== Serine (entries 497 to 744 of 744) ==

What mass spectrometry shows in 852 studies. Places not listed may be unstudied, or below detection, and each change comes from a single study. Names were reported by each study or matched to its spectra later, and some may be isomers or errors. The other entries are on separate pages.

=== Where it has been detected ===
  jejunal contents (Sus scrofa)  1 study
  IPEC-J2 cells (Sus scrofa)  1 study
  IPEC-J2 cells (Sus scrofa with Porcine epidemic diarrhea virus)  1 study
  IPEC-J2 cells (Sus scrofa with Rotavirus A)  1 study
  IPEC-J2 cells (Sus scrofa with Rotavirus A with Porcine epidemic diarrhea virus)  1 study
  cultured cells (Synechococcus sp.)  1 study
  pupa (Telenomus remus)  1 study
  cultured cells (Thalassiosira pseudonana)  1 study
  cultured cells (Thalassiosira sp.)  1 study
  feces (Trachemys scripta elegans)  1 study
  fruiting body (Tremella fuciformis)  1 study
  spike (Triticum aestivum)  1 study
  grain flour (Triticum aestivum)  1 study
  anther (Triticum aestivum with Fusarium graminearum)  1 study
  grain (Triticum turgidum)  1 study
  epimastigotes (Trypanosoma cruzi)  1 study
  leaf (Undaria pinnatifida)  1 study
  berry (Vitis vinifera)  1 study
  cane (Vitis vinifera)  1 study
  leaf (Vitis vinifera)  1 study
  leaf (Withania somnifera)  1 study
  cultured cells (Yarrowia lipolytica)  1 study
  leaf (Zea mays)  1 study
  fermented mung bean sour liquid (microbial community with Vigna radiata)  1 study
  salt marsh sediment (microbial community)  1 study
  soil (microbial community)  1 study
  grassland soil (microbial community)  1 study
  rhizosphere soil (microbial community with Nicotiana tabacum with Glycine max)  1 study
  compost (microbial community)  1 study
  forest soil (microbial community)  1 study
  cultured cells (microbial community)  1 study
  hindgut (microbial community with Apis mellifera)  1 study
  anammox biofilm (microbial community)  1 study
  rhizosphere soil (microbial community with Carthamus tinctorius)  1 study
  agricultural soil (microbial community)  1 study
  compost (microbial community with Agaricus bisporus)  1 study
  fermented soybean (microbial community with Glycine max)  1 study
  fermented vegetable (microbial community with Brassica napus with Allium chrysanthum)  1 study
  hot spring microbial mat (microbial community)  1 study
  supragingival dental plaque (microbial community with Homo sapiens)  1 study
  hindgut (microbial community with Bombus terrestris)  1 study
  rhizosphere soil (microbial community with Arachis hypogaea)  1 study
  rhizosphere soil (microbial community with Glycine max)  1 study

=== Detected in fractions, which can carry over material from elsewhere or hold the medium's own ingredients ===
  cultured cells, culture medium (Saccharomyces cerevisiae)  3 studies
  cultured cells, culture medium (Akkermansia muciniphila)  1 study
  cell suspension culture, soluble fraction (Arabidopsis thaliana)  1 study
  seedling, exudate (Arabidopsis thaliana)  1 study
  cultured cells, culture medium (Bacillus subtilis)  1 study
  culture medium (Bos taurus with Candida albicans)  1 study
  culture medium (Bos taurus with Staphylococcus aureus)  1 study
  culture medium (Bos taurus with Candida albicans with Staphylococcus aureus)  1 study
  duodenum, mucus (Camelus bactrianus)  1 study
  jejunum, mucus (Camelus bactrianus)  1 study
  ileum, mucus (Camelus bactrianus)  1 study
  cultured cells, culture medium (Enterococcus faecalis)  1 study
  cultured cells, culture medium (Enterococcus faecium)  1 study
  cultured cells, outer membrane vesicles (Escherichia coli)  1 study
  cell lysate, cell extract (Escherichia coli)  1 study
  cultured cells, culture medium (Escherichia coli)  1 study
  fibroblasts, culture medium (Homo sapiens)  1 study
  PANC-1 cells, culture medium (Homo sapiens)  1 study
  urine, extracellular vesicles (Homo sapiens)  1 study
  glioblastoma stem cells, culture medium (Homo sapiens)  1 study
  glioblastoma stem cells, culture medium (Homo sapiens with Rattus norvegicus)  1 study
  gastric cancer organoids, culture medium (Homo sapiens)  1 study
  HCE-T cells, culture medium (Homo sapiens)  1 study
  red blood cells, erythrocytes (Homo sapiens)  1 study
  hepatocytes, culture medium (Homo sapiens)  1 study
  leaf, apoplast (Hordeum vulgare)  1 study
  leaf, apoplast (Hordeum vulgare with Xanthomonas translucens)  1 study
  cultured cells, culture medium (Lacticaseibacillus rhamnosus)  1 study
  cultured cells, culture medium (Lactiplantibacillus plantarum)  1 study
  cultured cells, outer membrane vesicles (Lactococcus lactis)  1 study
  leaf surface, surface exudates (Lactuca sativa with Escherichia coli)  1 study
  cultured cells, culture medium (Limosilactobacillus fermentum)  1 study
  bone marrow, blood plasma (Macaca mulatta with Plasmodium knowlesi)  1 study
  proximal colon, mucus (Mus musculus)  1 study
  mid colon, mucus (Mus musculus)  1 study
  MSIE cells, culture medium (Mus musculus)  1 study
  mammary epithelial organoids, culture medium (Mus musculus)  1 study
  mammary gland, culture medium (Mus musculus)  1 study
  adipocytes differentiated from stromal vascular cells, culture medium (Mus musculus)  1 study
  root, root exudates (Musa acuminata)  1 study
  seawater, dissolved metabolites (Plexaura homomalla)  1 study
  root, root exudate (Prunus persica)  1 study
  brain organoids, culture medium (Rattus norvegicus)  1 study
  cultured cells, culture medium (Rhizopus microsporus)  1 study
  cultured cells, extracellular vesicles (Shewanella oneidensis)  1 study
  cultured cells, culture medium (Streptomyces sp. HU2014)  1 study
  seawater, dissolved fraction (microbial community)  1 study
  biological soil crust, soil water (microbial community)  1 study
  coral reef seawater, dissolved organic matter (microbial community)  1 study

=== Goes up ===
  10 mM lactic acid vs control medium (12 days) — human T cells expanded in culture from peripheral blood mononuclear cells after anti-CD3/CD28 activation — 1.9x (n=4)
  Fusarium graminearum co-culture 24 h vs 0 h — anthers of Triticum aestivum plants at flowering — 1.7x (n=3)
  axenic amastigotes vs promastigotes, both in exponential phase — axenic amastigotes of Leishmania lainsoni EGFP clone vs promastigotes of Leishmania lainsoni EGFP clone — 6x (n=4)
  Nitroproston vs saline vehicle, 8 min after i.v. injection — blood plasma of Chinchilla rabbits — 2.1x (n=6)
  Nitroproston vs saline vehicle, 18 min after i.v. injection — blood plasma of Chinchilla rabbits — 2.8x (n=6)
  Nitroproston vs saline vehicle, 24 min after i.v. injection — blood plasma of Chinchilla rabbits — 2.9x (n=6)
  Nitroproston vs saline vehicle, 60 min after i.v. injection — blood plasma of Chinchilla rabbits — 1.6x (n=6)
  expansion stage (115 days) vs initiation stage (70 days) — bulbils of field-grown Tiegun yam (Dioscorea polystachya) — 1.8x (n=6)
  200 µM resveratrol (4 h) vs untreated — myotubes differentiated in culture from mouse C2C12 myoblasts — 2x (n=3)
  10 µM niclosamide vs DMSO vehicle, both SARS-CoV-2-infected (24 h) — human Calu-3 lung adenocarcinoma cells — 1.6x (n=4)
  saline-alkali stress (pH 8.5, 0.5% NaCl) vs normal medium — colonies of Bacillus siamensis BT-9-1 grown on YM agar — 3.1x (n=3)
  80 µmol/L gadolinium (8 days) vs normal medium — Euglena gracilis cultured cells — 1.8x (n=3)
  toluene vapour pre-exposure plus 0.1% toluene shock (60 min) vs no toluene — Pseudomonas putida DOT-T1E wild-type cells grown in LB medium — 3.4x (n=4)
  NCM3722 vs BW25113, both on glucose — Escherichia coli K-12 cells grown in shake flasks — 1.7x (n=3)
  UV-B for 0.5 h vs control light at 0.5 h — Mesotaenium endlicherianum SAG 12.97 cells grown on solid medium — 1.5x (n=3)
  UV-B for 1 h vs control light at 1 h — Mesotaenium endlicherianum SAG 12.97 cells grown on solid medium — 1.7x (n=3)
  UV-B for 2 h vs control light at 2 h — Mesotaenium endlicherianum SAG 12.97 cells grown on solid medium — 1.9x (n=3)
  low-virulent vs high-virulent clinical strains — cells of clinical Acinetobacter baumannii isolates grown in LB medium to OD600 1.0 — 1.6x (n=10)
  0.2 µM DZNep (4 days) vs DMSO — human erythroblasts differentiated in culture from cord blood CD34+ cells — 1.6x (n=3)
  DSS-induced colitis vs untreated control — feces of adult C57BL/6J mice — 2.8x (n=8)
  high-fat diet vs control diet — feces of mice — 2.9x (n=3)
  inflammatory bowel disease vs healthy controls — human feces — 3.2x (n=43)
  day 20 post-fermentation vs day 0 steamed beans — black soybeans during Sojae Semen Praeparatum fermentation — 4.1x (n=3)
  fermentation day 5 vs day 0 — Huang Suan fermented vegetable made from young rapeseed pods and Allium chrysanthum — 2x (n=3)
  fermentation day 10 vs day 0 — Huang Suan fermented vegetable made from young rapeseed pods and Allium chrysanthum — 2.1x (n=3)
  fermentation day 15 vs day 0 — Huang Suan fermented vegetable made from young rapeseed pods and Allium chrysanthum — 1.7x (n=3)
  fermentation day 20 vs day 0 — Huang Suan fermented vegetable made from young rapeseed pods and Allium chrysanthum — 1.7x (n=3)
  grown at Gatersleben vs grown at Hohenheim (same 40 varieties) — flour milled from grain of 40 old and modern Triticum aestivum winter wheat varieties — 2x (n=40)
  cardiomyocyte-specific Zeb1 knockout vs Zeb1 fl/fl littermates — hearts of mice — 2.4x (n=6)
  myocardial ischemia-reperfusion (infarct border zone) vs sham — left ventricular myocardium of male C57BL/6J mice — 1.8x (n=8)
  postnatal day 3 vs embryonic day 18 — lenses of wild-type C57BL/6J mice — 2.5x (n=4)
  intermittent fasting vs control — liver tissue of mice with MAFLD-associated hepatocellular carcinoma — 2.1x (n=5)
  high altitude (4250 m) vs low altitude (2960 m) population — liver of adult male wild toad-headed lizards (Phrynocephalus vlangalii) — 2.2x (n=10)
  yogurt (fermented) vs non-fermented milk — lyophilized dairy products made from cow's milk — 2.5x (n=5)
  pollinated vs unpollinated, 2 days after anthesis, wild type — ovaries of Solanum lycopersicum cv. Micro-Tom plants — 2x (n=6)
  pollinated vs unpollinated, 4 days after anthesis, wild type — ovaries of Solanum lycopersicum cv. Micro-Tom plants — 1.6x (n=6)
  procera mutant vs wild type, at anthesis — ovaries of Solanum lycopersicum cv. Micro-Tom plants — 2x (n=6)
  procera mutant vs wild type, unpollinated, 2 days after anthesis — ovaries of Solanum lycopersicum cv. Micro-Tom plants — 1.6x (n=6)
  procera mutant vs wild type, unpollinated, 4 days after anthesis — ovaries of Solanum lycopersicum cv. Micro-Tom plants — 1.6x (n=6)
  Paris polyphylla var. chinensis vs var. yunnanensis — rhizomes of 4-year-old field-grown Paris polyphylla var. chinensis plants vs rhizomes of 4-year-old field-grown Paris polyphylla var. yunnanensis plants — 7.6x (n=10)
  tobacco–safflower rotation at Longpan vs soybean–safflower rotation at Chenghai — rhizosphere soil of flowering safflower (Carthamus tinctorius) in field plots in Yunnan — 17x (n=6)
  apple orchard intercropping at Lijiang vs soybean–safflower rotation at Chenghai — rhizosphere soil of flowering safflower (Carthamus tinctorius) in field plots in Yunnan — 4.5x (n=6)
  cv. Zhaodong vs cv. Blue Moon, October (5 °C soil) — roots of field-grown Medicago sativa (alfalfa) on saline-alkali soil — 1.6x (n=4)
  NaCl stress (4 days) vs no salt — roots of hydroponically grown peanut (Arachis hypogaea cv. Luhua 14) seedlings — 3.8x (n=6)
  200 mM NaCl (24 h) vs no NaCl, wild type — whole 11-day-old Arabidopsis thaliana seedlings grown on agar plates — 5.5x (n=3)
  NaCl up to 150 mM vs no added salt — shoots of Lotus burttii B303 plants — 3.1x (n=6)
  NaCl up to 150 mM vs no added salt — shoots of Lotus corniculatus var. San Gabriel plants — 3x (n=6)
  NaCl up to 150 mM vs no added salt — shoots of Lotus filicaulis plants — 4.4x (n=6)
  NaCl up to 150 mM vs no added salt — shoots of Lotus japonicus Gifu B129 plants — 2.7x (n=6); this study has 3 more such comparisons
  gradual NaCl stress up to 150 mM vs control — shoots of Lotus burttii B303 plants — 3.1x (n=6)
  gradual NaCl stress up to 150 mM vs control — shoots of Lotus corniculatus var. San Gabriel plants — 3.9x (n=6)
  gradual NaCl stress up to 150 mM vs control — shoots of Lotus japonicus Gifu B-129 plants — 3.1x (n=6)
  gradual NaCl stress up to 150 mM vs control — shoots of Lotus japonicus MG-20 plants — 9.3x (n=6)
  gradual NaCl stress up to 150 mM vs control — shoots of Lotus uliginosus var. LE G27 plants — 9.7x (n=6)
  gradual NaCl up to 150 mM vs no added salt — shoots of Lotus burttii B303 plants — 3.5x (n=6)
  gradual NaCl up to 150 mM vs no added salt — shoots of Lotus corniculatus var. San Gabriel plants — 8.8x (n=6)
  gradual NaCl up to 150 mM vs no added salt — shoots of Lotus filicaulis plants — 3.4x (n=6)
  gradual NaCl up to 150 mM vs no added salt — shoots of Lotus japonicus Gifu B129 plants — 5.3x (n=6); this study has 2 more such comparisons
  stepwise NaCl to 50 mM vs no salt — shoots of 28-day-old soil-grown Lotus japonicus Gifu plants — 3.1x (n=7)
  stepwise NaCl to 100 mM vs no salt — shoots of 28-day-old soil-grown Lotus japonicus Gifu plants — 4.2x (n=7)
  stepwise NaCl to 150 mM vs no salt — shoots of 28-day-old soil-grown Lotus japonicus Gifu plants — 5.7x (n=7)
  25 mM NaCl from germination vs no salt — shoots of 28-day-old soil-grown Lotus japonicus Gifu plants — 2.5x (n=6); this study has 2 more such comparisons
  gradual acclimation to 50 mM NaCl vs no salt — shoots of 28-day-old soil-grown Lotus japonicus Gifu plants — 5.7x (n=7)
  gradual acclimation to 100 mM NaCl vs no salt — shoots of 28-day-old soil-grown Lotus japonicus Gifu plants — 5.7x (n=7)
  gradual acclimation to 150 mM NaCl vs no salt — shoots of 28-day-old soil-grown Lotus japonicus Gifu plants — 5.8x (n=7)
  25 mM NaCl from germination vs no salt — shoots of 28-day-old soil-grown Lotus japonicus Gifu plants — 3x (n=6); this study has 2 more such comparisons
  50 mM NaCl from day 8 vs no salt — shoots of soil-grown Lotus japonicus Gifu plants at 28 days — 3.2x (n=6)
  NaCl stepwise to 100 mM vs no salt — shoots of soil-grown Lotus japonicus Gifu plants at 28 days — 3.9x (n=6)
  NaCl stepwise to 150 mM vs no salt — shoots of soil-grown Lotus japonicus Gifu plants at 28 days — 4.9x (n=6)
  25 mM NaCl from germination vs no salt — shoots of soil-grown Lotus japonicus Gifu plants at 28 days — 2.1x (n=5); this study has 2 more such comparisons
  salt stress then 3-day recovery vs no salt — shoots of hydroponically grown peanut (Arachis hypogaea cv. Luhua 14) seedlings — 2.2x (n=6)
  120 d storage at 12 °C vs at harvest — taproots of greenhouse-grown sugarbeet (Beta vulgaris) plants — 1.6x (n=6)
  CE3130 scion vs CE3027 scion, both on CE3027 rootstock — tubers of greenhouse-grown diploid potato lines — 1.5x (n=5)
  sin-3 mutant vs wild type — whole young adult Caenorhabditis elegans — 1.5x (n=7)

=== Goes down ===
  Newcastle disease virus infection (MOI 3, 24 h) vs mock — human A549 lung carcinoma cells — 1.7x (n=5)
  stationary phase vs exponential phase, axenic amastigotes — axenic amastigotes of Leishmania lainsoni EGFP clone — 10x (n=4)
  1 h after alpelisib vs baseline, on chow — blood serum of mice — 1.8x (n=5)
  diabetic kidney disease vs controls — fasting blood serum from adults — 8.1x (n=8)
  high-fat diet vs standard diet, wild type — blood serum of adult male C57BL/6J mice — 1.5x (n=4)
  Coxsackievirus A6 infection (3 dpi) vs uninfected — brain of ICR mice — 1.9x (n=6)
  Coxsackievirus A6 infection (5 dpi) vs uninfected — brain of ICR mice — 2.7x (n=6)
  Envigo (hyperparasitemia-susceptible) vs Jackson (resistant) vendor mice — cecal content of 7-week-old female C57BL/6 mice — 1.5x (n=6)
  14-day nutrient starvation vs 24 h growth, vip1-1 mutant — Chlamydomonas reinhardtii cells — 2.7x (n=5)
  vip1-1 mutant vs wild type, both after 14-day nutrient starvation — Chlamydomonas reinhardtii cells — 1.9x (n=5)
  broth after Fusobacterium mortiferum growth vs uninoculated broth — brain heart infusion broth culture medium of Fusobacterium mortiferum ATCC 25557 — 3.1x (n=4)
  vip1-1 mutant vs wild type, normal light — Chlamydomonas reinhardtii cells — 1.5x (n=4)
  ASN2 deletion vs wild type — Candida glabrata cells cultured in DMEM for 3 h — 1.6x (n=6)
  atg1Δ vs ATG1-complemented, 48 h after inoculation — Candida albicans cells grown in YPD batch culture — 2x (n=3)
  atg1Δ vs ATG1-complemented, 72 h after inoculation — Candida albicans cells grown in YPD batch culture — 4.1x (n=3)
  48 h vs 24 h after inoculation (after glucose depletion), ATG1-complemented strain — Candida albicans cells grown in YPD batch culture — 3.4x (n=3)
  72 h vs 24 h after inoculation (after glucose depletion), ATG1-complemented strain — Candida albicans cells grown in YPD batch culture — 1.8x (n=3)
  pooled human serum vs RPMI medium (2 h) — cells of the clinical Escherichia coli isolate B36 — 2.1x (n=6)
  pooled human serum vs RPMI 1640 medium — cells of Streptococcus pyogenes strain 5448 (M1T1) — 2.5x (n=6)
  pooled human serum vs RPMI 1640 medium — cells of Streptococcus pyogenes strain PS006 (M28) — 12x (n=6)
  spxB mutant vs wild type — Streptococcus pneumoniae D39 cells grown in chemically defined medium — 2x (n=6)
  spxB lctO double mutant vs wild type — Streptococcus pneumoniae D39 cells grown in chemically defined medium — 1.8x (n=6)
  stationary phase (1 d) vs exponential phase, on glucose — Escherichia coli K-12 cells grown in shake flasks — 2.7x (n=3)
  stationary phase (3 d) vs exponential phase, on glucose — Escherichia coli K-12 cells grown in shake flasks — 2.5x (n=3)
  tylosin-selected macrolide-resistant strain vs sensitive parent strain — Streptococcus suis ATCC 700794 cells grown in Todd-Hewitt broth to exponential phase — 2.2x (n=6)
  micrococcin P1 plasmid pD4-19 vs plasmid-free — Staphylococcus aureus RN4220 cells grown 5 h in basic medium — 1.9x (n=3)
  adapted citZ mutant vs initial transformant, both carrying pD4-19 — Staphylococcus aureus RN4220 cells grown 5 h in basic medium — 1.7x (n=3)
  3 h UV-B vs control light, at 4 h — Mesotaenium endlicherianum SAG 12.97 cells grown on solid medium — 1.9x (n=3)
  3 h UV-B vs control light, at 5 h — Mesotaenium endlicherianum SAG 12.97 cells grown on solid medium — 3.5x (n=3)
  3 h UV-B vs control light, at 6 h — Mesotaenium endlicherianum SAG 12.97 cells grown on solid medium — 2.5x (n=3)
  E. coli-conditioned vs fresh DMEM/F12 medium — DMEM/F12 culture medium — 160x (n=5)
  spent by C. albicans biofilm vs fresh medium — biofilm culture medium of 50% fetal bovine serum — 3.5x (n=6)
  spent by S. aureus biofilm vs fresh medium — biofilm culture medium of 50% fetal bovine serum — 6.7x (n=6)
  spent by co-culture biofilm vs fresh medium — biofilm culture medium of 50% fetal bovine serum — 9.9x (n=6)
  22-24 h vs 4-6 h after laying, dsGFP control embryos — embryos laid by blood-fed Anopheles gambiae females — 2.6x (n=3)
  36-38 h vs 4-6 h after laying, dsGFP control embryos — embryos laid by blood-fed Anopheles gambiae females — 3.4x (n=3)
  podophyllotoxin vs control — colonic feces of Sprague-Dawley rats — 2.1x (n=7)
  bacterial colonization vs germ-free, at 9 weeks — feces of gnotobiotic C57BL/6J mice — 13x (n=4)
  bacteria plus yeast colonization vs germ-free, at 9 weeks — feces of gnotobiotic C57BL/6J mice — 14x (n=4)
  anemia of chronic renal failure vs healthy controls — feces of adults — 1.8x (n=20)
  white vs full red stage, FaCMT3 mutant fruit — fruit of cultivated strawberry (Fragaria x ananassa 'Benihoppe') — 3.8x (n=6)
  multiplex Hd2/Hd4/Hd5/GS3/GN1a/Sd1 mutant vs wild type — dehusked grain of Hassawi red rice (Oryza sativa) — 1.5x (n=3)
  ERRα knockout vs wild type — hearts of 15-week-old male FVB mice — 1.7x (n=8)
  24 h glucose deprivation then glucose restored vs glucose throughout — human HepG2 hepatocellular carcinoma cells — 2.2x (n=6)
  glucose deprivation (14 h) vs high glucose — human HSC-3 oral squamous cell carcinoma cells — 1.6x (n=5)
  dietary Cetobacterium somerae LY-01 vs none, both on a high-fat diet — intestinal contents of largemouth bass (Micropterus salmoides) — 2.3x (n=6)
  Pediococcus pentosaceus NQ0729 pretreatment vs none, both ETEC-challenged — jejunum of yak calves — 1.7x (n=8)
  unilateral ischemia-reperfusion vs sham surgery (day 10) — kidney of adult male C57BL/6 mice — 1.6x (n=4)
  unilateral ureteral obstruction (14 days) vs sham, Insig1 flox/flox controls — left kidneys of male C57BL/6J mice — 1.8x (n=5)
  unilateral ureteral obstruction (14 days) vs sham, proximal tubule Insig1 knockout — left kidneys of male C57BL/6J mice — 1.6x (n=5)
  40 vs 20 days after topping, field site LF — leaves of field-grown Nicotiana tabacum cv. K326 plants — 4x (n=3)
  elevated temperature vs ambient, 30 days after flowering — leaves of field-grown rice during grain filling — 3.5x (n=6)
  48 h re-watering vs 96 h PEG-6000 osmotic stress — leaves of Zea mays B73 seedlings — 4.4x (n=3)
  esca scorched vs chlorotic leaves — leaves of field-grown Vitis vinifera 'Malvasia Fina' vines — 2.1x (n=6)
  enolase (los2) mutant vs wild type — mature rosette leaves of 35-day-old Arabidopsis thaliana Col-0 plants grown in short days — 1.6x (n=6)
  X. translucens pv. undulosa vs water infiltration, 24 h — mesophyll apoplastic fluid from leaves of barley (Hordeum vulgare cv. Morex) — 2x (n=4)
  10% fish meal replaced by Candida utilis vs basal fish meal diet — liver of juvenile southern catfish (Silurus meridionalis) — 2.1x (n=5)
  30% fish meal replaced by Candida utilis vs basal fish meal diet — liver of juvenile southern catfish (Silurus meridionalis) — 1.9x (n=5)
  complete medium vs medium lacking all essential amino acids (6 h) — primary mammary epithelial cells of dairy cows expanded in culture — 1.8x (n=6)
  tumor (oncogenes induced) vs normal (never induced) — 3D organoids grown from primary mammary epithelial cells of TetO-cMYC/TetO-Neu/MMTV-rtTA mice — 1.9x (n=13)
  tumor (oncogenes induced) vs normal (never induced) — spent culture medium of 3D organoids grown from primary mammary epithelial cells of TetO-cMYC/TetO-Neu/MMTV-rtTA mice — 1.9x (n=4)
  residual (oncogenes induced then withdrawn) vs normal (never induced) — spent culture medium of 3D organoids grown from primary mammary epithelial cells of TetO-cMYC/TetO-Neu/MMTV-rtTA mice — 1.6x (n=4)
  winter vs summer — needles of mature Cryptomeria fortunei trees — 2.8x (n=3)
  LPS (100 ng/ml, 24 h) vs untreated — polar metabolite extracts of mouse RAW 264.7 macrophage cells — 1.5x (n=3)
  fourth vs first sampling (60 days later), tea intercropping — roots of Paeonia lactiflora (white peony) plants — 3.5x (n=3)
  prolonged 300 mM mannitol vs water, lhy-10 RNAi line — roots of potted hybrid aspen (Populus tremula × P. tremuloides) plants — 4.1x (n=4)
  prolonged 300 mM mannitol vs water, prr7-5 RNAi line — roots of potted hybrid aspen (Populus tremula × P. tremuloides) plants — 1.7x (n=4)
  10 vs 7 days after flowering, cultivar 9311 — developing grains of field-grown Oryza sativa — 1.7x (n=4)
  14 vs 10 days after flowering, cultivar 9311 — developing grains of field-grown Oryza sativa — 3.7x (n=4)
  28 vs 14 days after flowering, cultivar 9311 — developing grains of field-grown Oryza sativa — 1.7x (n=4)
  28 vs 14 days after flowering, cultivar Nipponbare — developing grains of field-grown Oryza sativa — 3.3x (n=4); this study has 4 more such comparisons
  heat 45 °C for 5 h vs unstressed control — whole 11-day-old Arabidopsis thaliana Col-0 seedlings grown on agar plates — 1.6x (n=3)
  2-day recovery after heat vs unstressed control — whole 11-day-old Arabidopsis thaliana Col-0 seedlings grown on agar plates — 11x (n=3)
  acute wound edge day 1 vs unwounded skin — skin biopsies from the lower leg of older human adults — 1.7x (n=13)
  acute wound edge day 7 vs unwounded skin — skin biopsies from the lower leg of older human adults — 2.9x (n=13)
  chronic venous ulcer edge vs unwounded skin — skin biopsies from the lower leg of older human adults — 4.7x (n=9)
  180 vs 90 days after planting — tubers of 'Tiegun' yam (Dioscorea polystachya) — 1.9x (n=6)
  CE3027 scion vs CE3130 scion, both on CE3130 rootstock — tubers of greenhouse-grown diploid potato lines — 2.4x (n=5)
  1 µM coronatine from day 0 vs untreated, harvested on day 32 — whole plants of Lemna paucicostata (Lemna aequinoctialis) grown in liquid half-strength MS medium — 1.6x (n=4)

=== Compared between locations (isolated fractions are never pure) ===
  colonic vs duodenal contents, control mice — Mus musculus — 2.1x lower (n=6)
  liver vs dorsal skin, both after ethanol alone — Mus musculus — 3.1x lower (n=3)
  red blood cells vs plasma — Homo sapiens — 1.6x lower (n=3)